**Darapladib and positive-ion lipids in mouse osteoclasts differentiated with RANKL**

Bone marrow-derived macrophages from mice were differentiated into osteoclasts with RANKL for five days, either untreated or in the presence of darapladib, an inhibitor of the phospholipase PLA2G7. Lipids were compared by reversed-phase LC-MS in positive ionization mode, which covers phosphatidylcholines, triacylglycerols, cholesteryl esters and sphingolipids.

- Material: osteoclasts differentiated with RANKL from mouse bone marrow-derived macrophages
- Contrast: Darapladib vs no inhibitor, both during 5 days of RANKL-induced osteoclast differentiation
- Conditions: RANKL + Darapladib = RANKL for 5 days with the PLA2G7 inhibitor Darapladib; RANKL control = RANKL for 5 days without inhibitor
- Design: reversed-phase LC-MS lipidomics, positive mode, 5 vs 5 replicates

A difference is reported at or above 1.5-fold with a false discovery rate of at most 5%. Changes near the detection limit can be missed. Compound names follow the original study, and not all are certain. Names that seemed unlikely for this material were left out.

Of 48 compounds compared, 11 were higher and 9 lower in “RANKL + Darapladib” than in “RANKL control”.

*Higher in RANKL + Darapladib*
- BMP 16:1_18:1  3.5-fold, 5/5 agree
- CE 18:2  2.6-fold, 5/5 agree
- BMP 18:1_18:1  2.5-fold, 5/5 agree
- CE 16:1  2.2-fold, 5/5 agree
- BMP 18:1_18:2  2.2-fold, 5/5 agree
- HexCer 18:1;O2/16:0  1.9-fold, 5/5 agree
- BMP 18:1_22:6  1.8-fold, 5/5 agree
- PI 36:2  1.8-fold, 5/5 agree
- CE 20:4  1.6-fold, 5/5 agree
- PE O-16:1_18:1  1.5-fold, 5/5 agree
- PE 16:0_16:1  1.5-fold, 5/5 agree

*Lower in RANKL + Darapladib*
- TG 18:0_18:1_22:4  4-fold, 5/5 agree
- TG 16:0_18:2_18:3  2-fold, 5/5 agree
- TG 18:1_18:1_20:1  1.9-fold, 5/5 agree
- LPC O-16:0  1.9-fold, 5/5 agree
- Cer 18:1;O2/22:0  1.9-fold, 5/5 agree
- TG 18:1_18:1_18:2  1.8-fold, 5/5 agree
- LPC O-18:0  1.8-fold, 5/5 agree
- PC 18:0_22:4  1.7-fold, 5/5 agree
- PS 16:0_22:6  1.6-fold, 5/5 agree

Bis(monoacylglycero)phosphate species and cholesteryl esters are higher with the inhibitor. Several triacylglycerols, the ether-linked lysophosphatidylcholines LPC O-16:0 and LPC O-18:0, and a ceramide are lower. Bis(monoacylglycero)phosphate marks late endosomes and lysosomes, while triacylglycerols and cholesteryl esters are stored in lipid droplets; because darapladib also impairs differentiation, these shifts may partly reflect a change in cell state.